## Ferrichrome

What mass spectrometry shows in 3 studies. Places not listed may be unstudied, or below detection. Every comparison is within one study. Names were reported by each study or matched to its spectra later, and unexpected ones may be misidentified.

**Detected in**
* cultured cells (Schizosaccharomyces pombe) — 3 studies

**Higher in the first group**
* Schizosaccharomyces pombe 972 h- cells grown in EMM2 minimal medium | 0.02% glucose (starvation) vs 2% glucose | 3.5× (n=3)
* Schizosaccharomyces pombe 972 h- cells grown in EMM2 minimal medium | 0.03% glucose vs 2% glucose | 4.3× (n=3)
* Schizosaccharomyces pombe 972 h- cells grown in EMM2 minimal medium | 0.04% glucose vs 2% glucose | 4× (n=3)
* Schizosaccharomyces pombe 972 h- cells grown in EMM2 minimal medium | 0.08% glucose vs 2% glucose | 3.2× (n=3); this study has 3 more such comparisons

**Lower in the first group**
* Schizosaccharomyces pombe 972 h- cells grown in EMM2 minimal medium | 0% glucose (fasting) vs 2% glucose | 21× (n=3)